== Oxymatrine treatment in high-fat-fed rats: serum metabolites (negative ion mode) ==

Rats with high-fat diet-induced fatty liver disease received oxymatrine at 160 mg/kg for 8 weeks, or no treatment. Oxymatrine is a quinolizidine alkaloid from Sophora plants, studied for liver-protective effects. Serum was compared by untargeted LC-MS in negative mode.

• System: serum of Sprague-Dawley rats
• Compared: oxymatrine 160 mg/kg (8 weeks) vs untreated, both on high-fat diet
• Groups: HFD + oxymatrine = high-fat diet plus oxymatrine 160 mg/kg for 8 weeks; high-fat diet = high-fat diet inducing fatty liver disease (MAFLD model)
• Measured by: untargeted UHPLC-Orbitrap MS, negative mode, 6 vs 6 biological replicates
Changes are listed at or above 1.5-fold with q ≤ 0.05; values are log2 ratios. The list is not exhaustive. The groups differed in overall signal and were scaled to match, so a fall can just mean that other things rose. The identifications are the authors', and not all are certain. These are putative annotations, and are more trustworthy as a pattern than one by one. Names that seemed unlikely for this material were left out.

Of 62 compounds tested, 6 were higher and 4 lower in “HFD + oxymatrine” than in “high-fat diet”.

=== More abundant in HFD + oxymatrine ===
molecule	log2 fold change
N-Acetyltryptophan	+1.6
Desaminotyrosine	+1.5
4-Hydroxyphenylacetic acid	+1.2
Glucuronic acid	+1.0
N-Acetylhistidine	+0.8
Indoleacetylglycine	+0.8

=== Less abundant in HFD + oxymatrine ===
compound	log2 fold change
PE 18:0_22:6	-2.2
alpha-CEHC	-1.3
Tauro-beta-muricholic acid	-1.0
PE 18:0_20:4	-0.8

Treatment raises N-acetyltryptophan and several aromatic metabolites that are largely made by gut bacteria: desaminotyrosine, 4-hydroxyphenylacetic acid and indoleacetylglycine. The phosphatidylethanolamines PE 18:0_22:6 and PE 18:0_20:4 fall, as do the vitamin E metabolite alpha-CEHC and tauro-beta-muricholic acid.